## Metabolites of cultured human primary regulatory T cells transfected with control siRNA (HILIC negative mode)

Human primary regulatory T cells (Tregs), which suppress immune responses, were cultured in RPMI 1640 with fetal bovine serum and transfected with a non-targeting control siRNA. The study compared them with cells in which the lactate transporter MCT1 had been knocked down, in order to ask how glycolysis supports Treg growth. Cell extracts were profiled by hydrophilic-interaction liquid chromatography-mass spectrometry in negative ion mode.

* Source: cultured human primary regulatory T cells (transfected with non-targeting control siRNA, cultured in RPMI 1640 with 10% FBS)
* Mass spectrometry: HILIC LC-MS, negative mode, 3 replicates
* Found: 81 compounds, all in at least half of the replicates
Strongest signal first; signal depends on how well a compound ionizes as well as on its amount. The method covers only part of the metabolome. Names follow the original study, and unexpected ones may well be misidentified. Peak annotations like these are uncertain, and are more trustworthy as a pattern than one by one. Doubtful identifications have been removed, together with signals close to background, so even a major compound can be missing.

* Stearic acid
* Palmitic acid
* Linoleic acid
* Taurine
* Uracil
* Arachidonic acid
* PI 38:4
* Glutamic acid
* Palmitoleic acid
* Leucine
* Lactic acid
* Fructose 6-phosphate
* Aspartic acid
* SM 34:1;O2
* Pseudouridine
* PC 16:0_16:0
* Pyroglutamic acid
* Docosahexaenoic acid
* Inosine
* Cer 18:1;O2/16:0
* Glutamine
* myo-Inositol
* FA 20:2
* PG 16:0_18:1
* Proline
* PE P-16:0/22:6
* Myristic acid
* PE 16:0_20:4
* Histidine
* Glutathione
* Citric acid
* Malic acid
* PE P-18:0/22:6
* N-Acetylaspartic acid
* Threonine
* Asparagine
* Phosphoethanolamine
* PI 36:2
* Serine
* PI 38:5
* Pantothenic acid
* Tryptophan
* Ribulose 5-phosphate
* PI 36:4
* Glycerophosphoethanolamine
* PE 18:0_18:1
* Glutathione disulfide
* Fructose 1,6-bisphosphate
* FA 24:1
* Phenylalanine
* gamma-Glu-Glu
* SM 42:2;O2
* Pyridoxal
* IMP
* Sedoheptulose 7-phosphate
* UDP-N-acetylglucosamine
* Succinic acid
* PC 34:3
* SM 42:3;O2
* N-Acetylneuraminic acid
* CDP-ethanolamine
* PS 16:0_20:4
* SM 32:1;O2
* ADP
* UMP
* 1-Methylguanosine
* LPE 18:1
* PI 38:6
* SM 40:2;O2
* N-Acetylalanine
* N-Acetylglutamic acid
* Deoxyinosine
* Phosphoenolpyruvic acid
* UDP-glucuronic acid
* LPE 18:2
* gamma-Glu-Val
* CMP-N-acetylneuraminic acid
* Glucosamine 6-phosphate
* Glycerophosphocholine
* GDP-fucose
* Folic acid

Saturated and unsaturated free fatty acids, led by stearic and palmitic acid, dominate the top of the list. They ionize readily in negative mode, and palmitate and stearate are also common background signals in such analyses. Among and below them sit taurine, uracil, glutamate, lactate and glycolytic phosphates such as fructose 6-phosphate, which fit actively metabolizing cells.